Human plasma metabolites 60 min after 50 g whey protein versus fasting baseline in women with prediabetes (HILIC LC-MS, negative mode)

Overweight women with prediabetes drank 50 g of cow's milk whey protein isolate after an overnight fast. Plasma taken 60 min later was compared with the fasting sample from the same morning. Whey protein is a rapidly digested dairy protein that is rich in leucine and other essential amino acids.

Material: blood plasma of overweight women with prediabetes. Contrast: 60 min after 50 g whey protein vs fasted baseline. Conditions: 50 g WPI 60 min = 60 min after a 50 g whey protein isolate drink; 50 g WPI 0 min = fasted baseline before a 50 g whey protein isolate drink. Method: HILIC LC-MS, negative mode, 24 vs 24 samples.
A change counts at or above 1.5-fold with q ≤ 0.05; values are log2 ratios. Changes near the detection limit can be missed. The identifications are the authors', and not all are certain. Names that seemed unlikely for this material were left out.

Of 22 compounds tested, 7 were higher and none lower in “50 g WPI 60 min” than in “50 g WPI 0 min”.

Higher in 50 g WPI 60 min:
- Leucine  +2.4, 24/24 agree, q=1e-19
- Methionine  +1.5, 24/24 agree, q=2e-15
- Tryptophan  +1.3, 24/24 agree, q=5e-15
- Tyrosine  +1.2, 24/24 agree, q=9e-15
- Methionine sulfoxide  +1.1, 22/24 agree, q=2e-05
- Phenylalanine  +0.9, 24/24 agree, q=8e-14
- Asparagine  +0.9, 24/24 agree, q=3e-09

Leucine rises most, roughly fivefold, followed by methionine, tryptophan, tyrosine and phenylalanine. This is the amino acid pattern expected as whey protein is digested and absorbed.